Title: Cer 44:0;O3

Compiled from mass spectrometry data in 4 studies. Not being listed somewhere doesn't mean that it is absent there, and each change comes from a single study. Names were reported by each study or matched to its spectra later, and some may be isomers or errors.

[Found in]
  cultured cells (Candida albicans)	2 studies
  cultured cells (Saccharomyces cerevisiae)	1 study
  cultured cells (Schizosaccharomyces pombe)	1 study